**D-Alanyl-D-alanine**

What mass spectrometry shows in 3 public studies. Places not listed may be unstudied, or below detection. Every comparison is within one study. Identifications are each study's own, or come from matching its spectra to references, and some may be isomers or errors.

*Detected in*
cultured cells (Helicobacter pylori)	1 study
cultured cells (Staphylococcus aureus)	1 study
cultured cells (Streptomyces clavuligerus)	1 study